== High-fat versus control diet in mouse liver: negative-ion metabolite changes in Klb-floxed mice ==

Klb-floxed mice without Cre, which have normal β-Klotho, were fed a high-fat diet or a control diet for 17 weeks. Their livers were compared by untargeted reversed-phase LC-MS in negative ion mode. Long-term high-fat feeding drives fat accumulation in the mouse liver and is a standard model of metabolic dysfunction-associated steatotic liver disease.

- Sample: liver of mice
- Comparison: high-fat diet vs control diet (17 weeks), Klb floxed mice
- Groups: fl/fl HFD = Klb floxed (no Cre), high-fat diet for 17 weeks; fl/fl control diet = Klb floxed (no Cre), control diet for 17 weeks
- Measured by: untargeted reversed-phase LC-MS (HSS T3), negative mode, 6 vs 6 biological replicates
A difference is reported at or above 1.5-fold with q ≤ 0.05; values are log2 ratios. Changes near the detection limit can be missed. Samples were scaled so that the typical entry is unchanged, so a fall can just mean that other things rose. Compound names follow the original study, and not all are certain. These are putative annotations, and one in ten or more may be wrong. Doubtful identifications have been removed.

Of 53 compounds tested, 4 were higher and 3 lower in “fl/fl HFD” than in “fl/fl control diet”.

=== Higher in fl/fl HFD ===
FA 20:4;O: +4.1, 6/6 agree; 4-Pyridoxic acid: +1.9, 6/6 agree; PE P-18:0_20:4: +1.1, 6/6 agree; PC 18:2_18:2: +0.9, 6/6 agree.

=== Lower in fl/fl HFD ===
Glucose 1-phosphate: -4.2, 6/6 agree; PG 34:1: -3.6, 6/6 agree; PE 34:1: -2.7, 6/6 agree.

An oxidized arachidonic acid (FA 20:4;O) shows the largest rise, with an arachidonate-containing plasmalogen PE and PC 18:2_18:2 also higher on the high-fat diet. Glucose 1-phosphate and the 34:1 phospholipids PG and PE fall sharply. This fits the shift from dietary carbohydrate to dietary fat.